Metabolites in right-sided tubular colon adenocarcinoma versus normal right colon tissue (human)

Surgical specimens of right-sided colon tubular adenocarcinoma were compared with normal right colon tissue from colorectal cancer patients. The tissue was extracted in aqueous methanol and profiled by untargeted reversed-phase LC-MS in positive mode. Tubular adenocarcinoma is the common gland-forming type of colorectal cancer, and right-sided tumours are molecularly distinct from left-sided ones.

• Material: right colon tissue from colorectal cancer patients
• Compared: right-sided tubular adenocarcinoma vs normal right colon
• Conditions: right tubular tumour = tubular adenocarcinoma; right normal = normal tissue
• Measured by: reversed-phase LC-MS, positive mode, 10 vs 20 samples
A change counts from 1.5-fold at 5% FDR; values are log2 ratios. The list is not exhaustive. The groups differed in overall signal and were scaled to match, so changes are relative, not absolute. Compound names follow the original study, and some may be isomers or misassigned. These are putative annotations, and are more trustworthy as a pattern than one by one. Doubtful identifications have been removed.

Of 64 compounds tested, 3 were higher and 2 lower in “right tubular tumour” than in “right normal”.

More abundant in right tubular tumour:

| compound | log2 ratio |
| --- | --- |
| N1-Acetylspermine | +1.3 |
| 5'-Methylthioadenosine | +1.2 |
| 2-Aminoadipic acid | +0.9 |

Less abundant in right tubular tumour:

| compound | log2 ratio |
| --- | --- |
| Uric acid | -1.7 |
| IMP | -0.7 |

N1-acetylspermine and 5'-methylthioadenosine are both products of polyamine metabolism, and both are higher in tumour. Uric acid and IMP, two purine metabolites, are lower. The normal group includes tissue from patients whose tumours were mucinous, and both sides are whole tissue that also contains blood and stroma.